Metabolites annotated in Streptomyces coelicolor M145 mycelium by negative-mode LC-MS

Mycelium of the soil actinomycete Streptomyces coelicolor M145 was harvested after 48 h of fermentation and extracted with organic solvent for untargeted LC-MS/MS in negative ion mode. The samples came from the wild-type strain and from a strain overexpressing accA, the alpha subunit of acyl-CoA carboxylase. This enzyme carboxylates acetyl- and propionyl-CoA to make malonyl- and methylmalonyl-CoA, the building blocks of fatty acids and polyketides. The list gives the names annotated across all samples together, without amounts.

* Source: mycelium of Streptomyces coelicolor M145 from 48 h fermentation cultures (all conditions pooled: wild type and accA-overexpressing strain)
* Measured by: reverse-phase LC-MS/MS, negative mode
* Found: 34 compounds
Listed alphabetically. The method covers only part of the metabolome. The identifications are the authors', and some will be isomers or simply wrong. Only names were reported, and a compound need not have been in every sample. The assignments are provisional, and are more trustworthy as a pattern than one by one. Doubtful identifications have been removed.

* 2-Deoxyribose 5-phosphate
* 3-Methyl-2-oxovaleric acid
* ADP-ribose
* Ala-Ile
* Asp-Met
* Asp-Tyr
* Asp-Val
* Coenzyme A
* dAMP
* Deoxyguanosine
* Deoxyinosine
* Dihydrofolic acid
* Glu-Leu
* Glu-Val
* Gly-Glu
* Gly-Ile
* Gly-Phe
* Hypoxanthine
* Ketoleucine
* Met-Glu
* N-Acetylhexosamine 1-phosphate
* N-Acetylornithine
* Nicotinic acid
* Pantetheine 4'-phosphate
* Phe-Ser
* Pro-Asn
* Sedoheptulose
* Thr-Phe
* Trehalose 6-phosphate
* UDP-galactose
* UDP-glucose
* UDP-N-Acetylmuramoyl-alanyl-glutamate
* Uridine
* Xanthosine

The annotations are mostly central metabolites: nucleotide sugars such as UDP-glucose and UDP-galactose, the cell-wall precursor UDP-N-acetylmuramoyl-alanyl-glutamate, nucleosides and bases, and a range of dipeptides. Coenzyme A and its precursor pantetheine 4'-phosphate were also annotated. These are untargeted annotations from accurate mass and fragmentation, so individual names, especially the dipeptide isomers, are tentative.